## Glucose 1-phosphate

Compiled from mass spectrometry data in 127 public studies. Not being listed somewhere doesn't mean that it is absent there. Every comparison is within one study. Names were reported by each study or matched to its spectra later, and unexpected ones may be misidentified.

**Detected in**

* liver (Mus musculus)	5 studies
* cultured cells (Escherichia coli)	4 studies
* milk (Bos taurus)	2 studies
* intestinal contents (Cyprinus carpio)	2 studies
* saliva (Homo sapiens)	2 studies
* colon contents (Mus musculus)	2 studies
* heart (Mus musculus)	2 studies
* feces (Mus musculus)	2 studies
* bone marrow-derived macrophages (Mus musculus)	2 studies
* liver (Oncorhynchus mykiss)	2 studies
* cultured cells (Salmonella enterica)	2 studies
* whole body (Anopheles coluzzii with Plasmodium falciparum)	1 study
* fruiting body (Auricularia heimuer)	1 study
* hemolymph (Bombus terrestris)	1 study
* milk (Bos grunniens)	1 study
* MDBK cells (Bos taurus)	1 study
* colostrum (Bos taurus)	1 study
* mammary gland (Bos taurus)	1 study
* milk (Bubalus bubalis)	1 study
* young adult (Caenorhabditis elegans)	1 study
* ovary (Canis lupus familiaris)	1 study
* inflorescence (Cannabis sativa)	1 study
* skeletal muscle (Capra hircus)	1 study
* skin (Capra hircus)	1 study
* rumen fluid (Capra hircus)	1 study
* milk (Capra hircus)	1 study
* cultured cells (Chlamydomonas reinhardtii)	1 study
* cultured cells (Chlorella sp.)	1 study
* fruit pith (Citrus reticulata)	1 study
* sperm (Crassostrea gigas)	1 study
* root (Cucurbita pepo)	1 study
* hindgut (Cyprinus carpio)	1 study
* hindgut (Cyprinus carpio with Aeromonas hydrophila)	1 study
* mycelium (Cytospora chrysosperma)	1 study
* bulbil (Dioscorea polystachya)	1 study
* liver (Eleutheronema tetradactylum)	1 study
* milk (Equus asinus)	1 study
* milk (Equus caballus)	1 study
* root (Fragaria x ananassa)	1 study
* fruit (Fragaria x ananassa)	1 study
* mycelium (Fusarium oxysporum)	1 study
* root (Glycine max)	1 study
* leaf (Glycine soja)	1 study
* root (Glycine soja)	1 study
* Ect1/E6E7 cells (Homo sapiens)	1 study
* liver (Homo sapiens)	1 study
* myometrium (Homo sapiens)	1 study
* HepG2 cells (Homo sapiens)	1 study
* NCI-H28 cells (Homo sapiens)	1 study
* MDA-MB-231 cells (Homo sapiens)	1 study
* Huh7 cells (Homo sapiens)	1 study
* H1792 cells (Homo sapiens)	1 study
* U2OS cells (Homo sapiens)	1 study
* engineered heart tissue (Homo sapiens)	1 study
* diabetic foot ulcer (Homo sapiens with Staphylococcus aureus)	1 study
* CD14+ monocytes (Homo sapiens)	1 study
* A549 cells (Homo sapiens)	1 study
* A549 cells (Homo sapiens with Alphainfluenzavirus influenzae)	1 study
* biliary organoids (Homo sapiens)	1 study
* iPSC-derived neurons (Homo sapiens)	1 study
* Calu-3 cells (Homo sapiens)	1 study
* urine (Homo sapiens)	1 study
* SCC13 cells (Homo sapiens)	1 study
* semen (Homo sapiens)	1 study
* HSC-3 cells (Homo sapiens)	1 study
* small cell lung cancer cells (Homo sapiens)	1 study
* Lu-139 xenograft tumor (Homo sapiens with Mus musculus)	1 study
* xenograft tumor (Homo sapiens with Mus musculus)	1 study
* H9 embryonic stem cells (Homo sapiens)	1 study
* blood serum (Homo sapiens)	1 study
* flower (Kalanchoe fedtschenkoi)	1 study
* shoot tip (Kalanchoe fedtschenkoi)	1 study
* root tip (Kalanchoe fedtschenkoi)	1 study
* stem (Kalanchoe fedtschenkoi)	1 study
* cultured cells (Klebsiella pneumoniae)	1 study
* bud (Lycium barbarum)	1 study
* forewing (Lycorma delicatula)	1 study
* flower bud (Malus domestica)	1 study
* bone marrow-derived dendritic cells (Mus musculus)	1 study
* chondrocytes (Mus musculus)	1 study
* duodenal contents (Mus musculus)	1 study
* jejunal contents (Mus musculus)	1 study
* ileal contents (Mus musculus)	1 study
* heart left ventricle (Mus musculus)	1 study
* group 2 innate lymphoid cells (Mus musculus)	1 study
* Kupffer cells (Mus musculus)	1 study
* hepatocellular carcinoma (Mus musculus)	1 study
* blood serum (Mus musculus)	1 study
* colorectal tumor (Mus musculus)	1 study
* J2 macrophages (Mus musculus)	1 study
* J2 macrophages (Mus musculus with Cowpox virus)	1 study
* intestinal contents (Mus musculus)	1 study
* intestinal contents (Mus musculus with Escherichia coli)	1 study
* stomach (Mus musculus)	1 study
* entorhinal cortex (Mus musculus)	1 study
* primary visual cortex (Mus musculus)	1 study
* cerebral cortex (Mus musculus)	1 study
* kidney (Mus musculus)	1 study
* leaf (Nicotiana benthamiana)	1 study
* leaf (Nicotiana tabacum)	1 study
* cultured cells (Nostoc sp.)	1 study
* abdominal aorta (Oryctolagus cuniculus)	1 study
* rumen fluid (Ovis aries)	1 study
* root (Paeonia lactiflora)	1 study
* root (Peucedanum praeruptorum)	1 study
* stem (Peucedanum praeruptorum)	1 study
* root (Prunus mume with Prunus persica)	1 study
* root (Prunus mume)	1 study
* esophagus (Rattus norvegicus)	1 study
* kidney (Rattus norvegicus)	1 study
* INS-1 cells (Rattus norvegicus)	1 study
* NRK-49F cells (Rattus norvegicus)	1 study
* cultured cells (Saccharomyces cerevisiae)	1 study
* bark (Salix integra)	1 study
* bark (Salix miyabeana)	1 study
* bark (Salix × jiangsuensis)	1 study
* leaf (Solanum tuberosum)	1 study
* cultured cells (Streptococcus pneumoniae)	1 study
* cultured cells (Streptomyces ambofaciens)	1 study
* cervix (Sus scrofa)	1 study
* milk (Sus scrofa)	1 study
* feces (Taeniopygia guttata)	1 study
* cultured cells (Thalassiosira pseudonana)	1 study
* larva (Thitarodes xiaojinensis)	1 study
* larva (Thitarodes xiaojinensis with Ophiocordyceps sinensis)	1 study
* flower (Vitex negundo)	1 study
* stem (Vitex negundo)	1 study
* leaf (Vitex negundo)	1 study
* leaf (Vitis vinifera)	1 study
* fermented mung bean sour liquid (microbial community with Vigna radiata)	1 study
* grassland soil (microbial community)	1 study
* enrichment culture (microbial community)	1 study
* rhizosphere (microbial community with Nicotiana tabacum)	1 study
* hindgut (microbial community with Bombus terrestris)	1 study

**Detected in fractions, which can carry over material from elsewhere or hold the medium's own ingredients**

* cultured cells, extracellular vesicles (Alicyclobacillus acidoterrestris)	1 study
* root apoplastic fluid, culture medium (Brassica rapa with Pseudomonas sp.)	1 study
* flower, culture medium (Dendrobium officinale)	1 study
* cultured cells, culture medium (Escherichia coli)	1 study
* cultured cells, culture medium (Streptomyces sp. HU2014)	1 study

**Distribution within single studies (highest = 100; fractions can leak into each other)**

* Vitex negundo: flower 100, leaf 49, stem 36

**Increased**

* serum of Sprague-Dawley rats | podophyllotoxin (20 mg/kg/day) vs control | 3.5x (n=7)
* cells of Klebsiella pneumoniae clinical isolate KPC2 vs cells of Klebsiella pneumoniae clinical isolate AJ218 | strain KPC2 vs strain AJ218, both in RPMI 1640 medium | 3.4x (n=6)
* forewings of adult Lycorma delicatula spotted lanternflies | blue vs brown forewing form | 2.1x (n=6)
* hearts of mice | cardiomyocyte-specific Zeb1 knockout vs Zeb1 fl/fl littermates | 6.5x (n=6)
* immortalized mouse J2 macrophages | cowpox virus infection (MOI 0.5, 24 h) vs uninfected | 2x (n=6)
* subcutaneous xenograft tumors of human Lu-139 small cell lung cancer cells in NOG mice | niacin-free diet vs normal diet, both with GNE-617 | 3.5x (n=4)
* subcutaneous xenograft tumors of human Lu-139 small cell lung cancer cells in NOG mice | GNE-617 vs untreated, both on niacin-free diet | 8.7x (n=4)
* human small cell lung cancer cell lines (87-5, NCI-H209, Lu-139, MS-1) | NAMPT inhibitor FK866 (48 h) vs untreated | 45x (n=4)
* Lu-139 small cell lung carcinoma xenograft tumours grown subcutaneously in NOG mice | GNE-617 (collected day 5) vs no inhibitor, both on niacin-free diet | 11x (n=5)
* Lu-139 small cell lung carcinoma xenograft tumours grown subcutaneously in NOG mice | GNE-617 (collected day 7) vs no inhibitor, both on niacin-free diet | 13x (n=5)

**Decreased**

* bone marrow-derived dendritic cells differentiated with GM-CSF from C57BL/6 mice | nano-granulated zoledronate (24 h) vs PBS | 1.8x (n=5)
* exosomes (extracellular vesicles) isolated from cultures of Alicyclobacillus acidoterrestris DSM 3922 | acid stress at pH 2.5 vs control at pH 4.0 | 1.6x (n=4)
* LB broth culture supernatant for Sphingomonas paucimobilis | Sphingomonas paucimobilis-conditioned vs uninoculated LB medium | 1.9x (n=3)
* cells of the clinical Escherichia coli isolate MS14384 | pooled human serum vs RPMI medium (2 h) | 4.7x (n=6)
* cells of the clinical Escherichia coli isolate MS14386 | pooled human serum vs RPMI medium (2 h) | 3.7x (n=6)
* cells of the clinical Escherichia coli isolate MS14387 | pooled human serum vs RPMI medium (2 h) | 4x (n=6)
* cells of Klebsiella pneumoniae clinical isolate KPC2 | pooled human serum (2 h) vs RPMI 1640 medium, strain KPC2 | 3.2x (n=6)
* Streptococcus pneumoniae D39 cells grown in chemically defined medium | zinc stress vs untreated | 2x (n=6)
* Streptococcus pneumoniae D39 cells grown in chemically defined medium | spxB mutant vs wild type | 5.8x (n=6)
* Streptococcus pneumoniae D39 cells grown in chemically defined medium | spxB lctO double mutant vs wild type | 2.9x (n=6)
* faeces of 8-week-old male C57BL/6 mice | antibiotic cocktail (3 days) vs untreated | 2.4x (n=38)
* mung bean sour liquid, a traditionally fermented food | 6 h vs 1 h of fermentation | 1.7x (n=6)
* mung bean sour liquid, a traditionally fermented food | 12 h vs 1 h of fermentation | 4.4x (n=6)
* mung bean sour liquid, a traditionally fermented food | 24 h vs 1 h of fermentation | 6.1x (n=6)
* human Hep-G2 hepatoblastoma cells | phenanthrene-9,10-dione (2 h) vs DMSO vehicle | 2.8x (n=4)
* human Hep-G2 hepatoblastoma cells | FCCP (2 h) vs DMSO vehicle | 8.8x (n=4)
* human Hep-G2 hepatoblastoma cells | antimycin A (2 h) vs DMSO vehicle | 4.9x (n=4)
* human HSC-3 oral squamous cell carcinoma cells | glucose deprivation (14 h) vs high glucose | 10x (n=5)
* liver of mice | high-fat diet vs control diet (17 weeks), Klb floxed mice | 18x (n=6)
* root graft interface of Prunus mume 'Longyan' grafted plants | Prunus mume rootstock vs Prunus persica rootstock | 15x (n=6)
* roots of Peucedanum praeruptorum plants | fruiting vs vegetative stage (root) | 5.2x (n=3)
* stems of Peucedanum praeruptorum plants | flowering vs vegetative stage (stem) | 3.9x (n=3)
* stems of Peucedanum praeruptorum plants | fruiting vs vegetative stage (stem) | 7.2x (n=3)

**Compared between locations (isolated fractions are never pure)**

* Vitex negundo | flower vs stem | 2.5x higher (n=3)
* Vitex negundo | flower vs leaf | 2x higher (n=3)
* Peucedanum praeruptorum | root vs leaf, vegetative stage | 18x higher (n=3)
* Kalanchoe fedtschenkoi | root tip vs mature leaf | 2.1x higher (n=3)
* Kalanchoe fedtschenkoi | stem vs mature leaf | 2.5x higher (n=3)
* Peucedanum praeruptorum | stem vs leaf, vegetative stage | 43x higher (n=3)